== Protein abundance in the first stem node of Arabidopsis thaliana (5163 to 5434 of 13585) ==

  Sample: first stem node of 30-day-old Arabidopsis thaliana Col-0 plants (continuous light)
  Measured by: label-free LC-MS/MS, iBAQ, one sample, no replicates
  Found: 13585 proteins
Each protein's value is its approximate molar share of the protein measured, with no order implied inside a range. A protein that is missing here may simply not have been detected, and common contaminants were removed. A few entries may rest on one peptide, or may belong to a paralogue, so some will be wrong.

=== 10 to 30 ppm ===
5MMP (Metalloendoproteinase 5-MMP); ABC1K3 (Protein ACTIVITY OF BC1 COMPLEX KINASE 3, chloroplastic); ABCB21 (ABC transporter B family member 21); AHL (3',5'-bisphosphate nucleotidase AHL); AHL11 (AT-hook motif nuclear-localized protein 11); AIH (Agmatine deiminase); ALA1 (Phospholipid-transporting ATPase 1); AMSH3 (AMSH-like ubiquitin thioesterase 3); APY1 (Apyrase 1); At1g01730 (T1N6.14 protein); At1g02020 (Nitroreductase family protein); At1g02180 (Ferredoxin-like protein).
At1g04780 ((thale cress) hypothetical protein); At1g04970 (Putative BPI/LBP family protein At1g04970); At1g06060 (LisH and RanBPM domains containing protein); At1g07310 (Calcium-dependent lipid-binding (CaLB domain) family protein); At1g07830 (Large ribosomal subunit protein uL29m); At1g09920 (TRAF-type domain-containing protein); At1g10640 (Polygalacturonase); At1g14910 (Putative clathrin assembly protein At1g14910); At1g15230 (Uncharacterized protein); At1g17490 (At1g17490/F1L3_4); At1g21370 ((thale cress) hypothetical protein); At1g23100 (Protein groES).
At1g27020 (2-oxoadipate dioxygenase/decarboxylase); At1g27030 (2-oxoadipate dioxygenase/decarboxylase); At1g30300 ((thale cress) hypothetical protein); At1g30880 (Uncharacterized protein); At1g33780 (Electron transporter, putative (DUF179)); At1g45150 (Alpha-1,6-mannosyl-glycoprotein 2-beta-N-acetylglucosaminyltransferase); At1g47970 (At1g47970); AT1G48550; At1g56220 (Dormancy-associated protein homolog 3); At1g56720 (non-specific serine/threonine protein kinase); At1g59520 ((thale cress) hypothetical protein); At1g60000 (AT1G60000 protein).
At1g63010 (SPX domain-containing membrane protein At1g63010); At1g64390 (Endoglucanase 6); At1g68680 (At1g68680); AT1G70880; At1g75560 (CCHC-type domain-containing protein); At1g76050 (RNA pseudouridine synthase 2, chloroplastic); At2g03640 (At2g03640); At2g06010 (AT2G06010 protein); At2g18400 (Putative ribosomal protein L6); At2g20010 (Gls protein (DUF810)); At2g31060 (Putative GTP-binding protein); At2g31930 ((thale cress) hypothetical protein).
At2g32170 (Uncharacterized protein At2g32170); At2g32850 (non-specific serine/threonine protein kinase); At2g39400 (Serine aminopeptidase S33 domain-containing protein); At2g41380 ((thale cress) hypothetical protein); At2g43630 (Nucleusenvelope protein); At2g43720 (FAM136A-like protein (DUF842)); At2g46900 (AT2G46900 protein); At3g01660 (At3g01660); At3g01860 (Uncharacterized protein At3g01860); At3g03320 (ASCH domain-containing protein); AT3G05990; At3g09890 ((thale cress) hypothetical protein).
At3g10020 (Plant/protein); AT3G10630 (Glycosyltransferase); At3g11560 (Uncharacterized protein At3g11560); At3g12370 (Large ribosomal subunit protein uL10c); AT3G12915; At3g13224 (Uncharacterized protein At3g13224); At3g15710 (signal peptidase I); At3g17365 (S-adenosyl-L-methionine-dependent methyltransferases superfamily protein); At3g18240 (Small ribosomal subunit protein mS35 mitochondrial conserved domain-containing protein); At3g22860 (Eukaryotic translation initiation factor 3 subunit C); At3g25700 (Eukaryotic aspartyl protease family protein); AT3G26780.
At3g26960 (Pollen Ole e 1 allergen and extensin family protein); At3g27230 (At3g27230); At3g27930 (Beta-galactosidase); At3g48195 (Uncharacterized protein At3g48195); At3g49140 (Uncharacterized protein At3g49140); AT3G49800; AT3G49990; At3g50560 (AT3g50560/T20E23_160); At3g52760 (Protein YIP); At3g55600 (At3g55600); At3g57340 (J domain-containing protein); AT3G60310.
At3g61080 (Protein-ribulosamine 3-kinase, chloroplastic); At4g11410 (NAD(P)-binding Rossmann-fold superfamily protein); At4g12980 (Cytochrome b561 and DOMON domain-containing protein At4g12980); AT4G14000; AT4G15020; At4g15390 (HSR201 like protein); At4g19060 (Probable disease resistance protein At4g19060); At4g20330 (Transcription initiation factor IIE subunit beta); At4g22300 (Probable carboxylesterase SOBER1-like); At4g24290 (MACPF domain-containing protein At4g24290); At4g26160 (Thioredoxin-like 2-1, chloroplastic); At4g26790 (GDSL esterase/lipase At4g26790).
At4g26860 (Pyridoxal phosphate homeostasis protein); At4g27020 (AT4g27020/F10M23_360); At4g32960 (BRISC and BRCA1-A complex member 1); At4g35240 (DNA-directed RNA polymerase subunit beta, putative (DUF630 and DUF632)); At4g37660 (AT4g37660/F19F18_150); At5g02570 (Histone H2B.9); At5g04440 ((thale cress) hypothetical protein); At5g04600 ((thale cress) hypothetical protein); At5g11970 (ABC family ABC transporter, putative (DUF3511)); At5g14450 (GDSL esterase/lipase At5g14450); At5g15810 (tRNA (guanine(26)-N(2))-dimethyltransferase 1); At5g20200 (Nucleoporin-like protein).
AT5G23200; At5g24810 (ABC1 family protein); At5g25770 (Alpha/beta-Hydrolases superfamily protein); At5g27410 (Branched-chain-amino-acid aminotransferase-like protein 2); At5g27450 (Mevalonate kinase); At5g35740 (X8 domain-containing protein); At5g38360 (Uncharacterized protein At5g38360); At5g38940 (Germin-like protein subfamily 1 member 11); AT5G42070; AT5G43100; At5g45510 (Probable disease resistance protein At5g45510); At5g46620 ((thale cress) hypothetical protein).
At5g53310 ((thale cress) hypothetical protein); At5g62140 (Uncharacterized protein At5g62140); At5g65910 (BSD domain-containing protein); At5g66150 (Probable alpha-mannosidase At5g66150); ATG16 (Autophagy-related protein 16); ATMAP4K; AUXI1 (Auxilin-related protein 1); B''DELTA (Probable serine/threonine protein phosphatase 2A regulatory subunit B''delta); B'DELTA (Serine/threonine protein phosphatase 2A 55 kDa regulatory subunit B' delta isoform); B'KAPPA (Serine/threonine protein phosphatase 2A 57 kDa regulatory subunit B' kappa isoform); BAM1 (Beta-amylase 1, chloroplastic); BBD1 (Bifunctional nuclease 1).
BCDH BETA1 (2-oxoisovalerate dehydrogenase subunit beta 1, mitochondrial); BET11 (Bet1-like SNARE 1-1); BGLU10 (Beta-glucosidase 10); BIO3-BIO1 (Bifunctional dethiobiotin synthetase/7,8-diamino-pelargonic acid aminotransferase, mitochondrial); BUB3.1 (Mitotic checkpoint protein BUB3.1); CBSX1 (CBS domain-containing protein CBSX1, chloroplastic); CESA6 (Cellulose synthase A catalytic subunit 6 [UDP-forming]); CHR11 (ISWI chromatin-remodeling complex ATPase CHR11); CIPK23 (CBL-interacting serine/threonine-protein kinase 23); CML35 (Probable calcium-binding protein CML35); COPT6 (Copper transporter 6); COX15 (Heme A synthase COX15).
CPN10-1 (10 kDa chaperonin 1, chloroplastic); CRWN3 (Protein CROWDED NUCLEI 3); CSN6B (COP9 signalosome complex subunit 6b); CTN (Splicing factor Cactin); DEGP9 (Protease Do-like 9); DER2.2 (Derlin-2.2); DHAPRD (Glycerol-3-phosphate dehydrogenase [NAD(+)] 1, chloroplastic); DI19-1 (Protein DEHYDRATION-INDUCED 19); ECA3 (Calcium-transporting ATPase 3, endoplasmic reticulum-type); ECI3 (Enoyl-CoA delta isomerase 3); ECT1 (YTH domain-containing protein ECT1); ECT4 (YTH domain-containing protein ECT4).
EIN2 (Ethylene-insensitive protein 2); ELC (Protein ELC); ELF9; ENDO4 (Endonuclease 4); ENDO5 (Endonuclease 5); F3H (Naringenin,2-oxoglutarate 3-dioxygenase); FKBP42 (Peptidyl-prolyl cis-trans isomerase FKBP42); FLA10 (Fasciclin-like arabinogalactan protein 10); FTSH12 (ATP-dependent zinc metalloprotease FTSH 12, chloroplastic); GFA2 (Chaperone protein dnaJ GFA2, mitochondrial); HDA15 (Histone deacetylase 15); HIPL1 (HIPL1 protein).
HPTG1 (Hydroxyproline O-galactosyltransferase HPGT1); HY2 (Phytochromobilin:ferredoxin oxidoreductase, chloroplastic); IF3-2 (Translation initiation factor IF3-2, chloroplastic); IGMT4 (Indole glucosinolate O-methyltransferase 4); IMPA6 (Importin subunit alpha-6); IP5P15 (Type II inositol polyphosphate 5-phosphatase 15); KEA3 (K(+) efflux antiporter 3, chloroplastic); KNAT7 (Homeobox protein knotted-1-like 7); KO (Ent-kaurene oxidase, chloroplastic); LCAT1 (Lecithin-cholesterol acyltransferase-like 1); LHCA5 (Photosystem I chlorophyll a/b-binding protein 5, chloroplastic); LHCA6 (Photosystem I chlorophyll a/b-binding protein 6, chloroplastic).
LTPG7 (Non-specific lipid transfer protein GPI-anchored 7); MIF1 (Mini zinc finger protein 1); MOS14 (Transportin MOS14); MS3 (5-methyltetrahydropteroyltriglutamate--homocysteine methyltransferase 3, chloroplastic); MSI3 (WD-40 repeat-containing protein MSI3); NAA20 (N-terminal acetyltransferase B complex catalytic subunit NAA20); NAC052 (NAC domain containing protein 52); NAP1 (Protein NAP1); ndhF (NAD(P)H-quinone oxidoreductase subunit 5, chloroplastic); NOL (Chlorophyll(ide) b reductase NOL, chloroplastic); NOP2A (25S rRNA (cytosine-C(5))-methyltransferase NOP2A); NPF1.1 (Protein NRT1/ PTR FAMILY 1.1).
NPF2.9 (Protein NRT1/ PTR FAMILY 2.9); NUDT20 (Nudix hydrolase 20, chloroplastic); NUP54 (Nuclear pore complex protein NUP54); NUP85 (Nuclear pore complex protein NUP85); OEP21A (Outer envelope pore protein 21A, chloroplastic); OFUT1 (O-fucosyltransferase 1); OFUT36 (O-fucosyltransferase 36); OSCA1.2 (Hyperosmolality-gated Ca2+ permeable channel 1.2); OXA1L (Mitochondrial inner membrane protein OXA1-like); PAM68 (Protein PAM68, chloroplastic); PAT08 (Protein S-acyltransferase 8); PDE338 (Protein PIGMENT DEFECTIVE 338, chloroplastic).
PDF1A (Peptide deformylase 1A, chloroplastic/mitochondrial); PDP3 (PWWP domain-containing protein 3); PEL1 (Protein PELOTA 1); PGPS1 (CDP-diacylglycerol--glycerol-3-phosphate 3-phosphatidyltransferase 1, chloroplastic/mitochondrial); PKL (CHD3-type chromatin-remodeling factor PICKLE); PLDBETA1 (Phospholipase D beta 1); PLP3B (Thioredoxin domain-containing protein PLP3B); PME28 (Putative pectinesterase/pectinesterase inhibitor 28); POT7 (Potassium transporter 7); PP2A2 (Serine/threonine-protein phosphatase PP2A-2 catalytic subunit); PP2A3 (Serine/threonine-protein phosphatase PP2A-3 catalytic subunit); PPRD2 (Polyprenal reductase 2).
PPX1 (Serine/threonine-protein phosphatase PP-X isozyme 1); PSA2 (Protein PHOTOSYSTEM I ASSEMBLY 2, chloroplastic); PTAC6 (PLASTID TRANSCRIPTIONALLY ACTIVE protein 6, chloroplastic); PUX13 (Plant UBX domain-containing protein 13); PUX2 (Plant UBX domain-containing protein 2); PXN (Peroxisomal nicotinamide adenine dinucleotide carrier); RAF1.2 (Rubisco accumulation factor 1.2, chloroplastic); RALFL22 (Protein RALF-like 22); RAP74 (Transcription initiation factor IIF subunit alpha); RBP47A (Polyadenylate-binding protein RBP47A); RFS2 (Probable galactinol--sucrose galactosyltransferase 2); RH14 (DEAD-box ATP-dependent RNA helicase 14).
RH24 (DEAD-box ATP-dependent RNA helicase 24); RH53 (DEAD-box ATP-dependent RNA helicase 53, mitochondrial); RPN2B (26S proteasome non-ATPase regulatory subunit 1 homolog B); RPS26A (Small ribosomal subunit protein eS26y); RPS5B (Small ribosomal subunit protein uS7y); RSZ22A (Serine/arginine-rich splicing factor RSZ22A); RTNLB6 (Reticulon-like protein B6); SAC6 (Phosphoinositide phosphatase SAC6); SAE1B-2; SAE2 (SUMO-activating enzyme subunit 2); SAP11 (Zinc finger AN1 and C2H2 domain-containing stress-associated protein 11); SCPL31 (Serine carboxypeptidase-like 31).
SCYL2B (SCY1-like protein 2 B); SDR4 (Short-chain dehydrogenase reductase 4); SIZ1 (E3 SUMO-protein ligase SIZ1); SSL9 (Protein STRICTOSIDINE SYNTHASE-LIKE 9); SUS4 (Sucrose synthase 4); SYP122 (Syntaxin-122); SYP52 (Syntaxin-52); TAP46 (PP2A regulatory subunit TAP46); TFCC (Tubulin-folding cofactor C); TFIIS (Transcription elongation factor TFIIS); TGD1 (Protein TRIGALACTOSYLDIACYLGLYCEROL 1, chloroplastic); THY-1 (Bifunctional dihydrofolate reductase-thymidylate synthase 1).
TPPG (Probable trehalose-phosphate phosphatase G); TPR1 (Topless-related protein 1); TTM3 (Triphosphate tunnel metalloenzyme 3); UBP2 (Ubiquitin carboxyl-terminal hydrolase 2); UGD1 (UDP-glucose 6-dehydrogenase 1); UGT71C3 (UDP-glycosyltransferase 71C3); UGT76C1 (UDP-glycosyltransferase 76C1); UNE12 (Transcription factor UNE12); UPL1 (E3 ubiquitin-protein ligase UPL1); URT1 (UTP:RNA uridylyltransferase 1); VPS35B (Vacuolar protein sorting-associated protein 35B); VPS36 (Vacuolar protein sorting-associated protein 36).
VPS60-1 (Vacuolar protein sorting-associated protein 60.1); VSR3 (Vacuolar-sorting receptor 3); VUP1 (Vascular-related unknown protein 1); WCRKC1 (Thioredoxin-like 3-1, chloroplastic); XDH1 (Xanthine dehydrogenase 1); XYLT (Beta-1,2-xylosyltransferase); YLS8 (Thioredoxin-like protein YLS8); Z-ISO (15-cis-zeta-carotene isomerase, chloroplastic).